TG 14:0_28:1

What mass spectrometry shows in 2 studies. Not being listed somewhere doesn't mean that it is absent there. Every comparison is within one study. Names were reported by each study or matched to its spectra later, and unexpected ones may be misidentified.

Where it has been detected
breast cancer cell lines (Homo sapiens)	1 study
EO771 cells (Mus musculus)	1 study

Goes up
mouse EO771 breast cancer cells; palmitoleic acid (5 µM, 2 days) vs DMSO: 2.2x (n=3)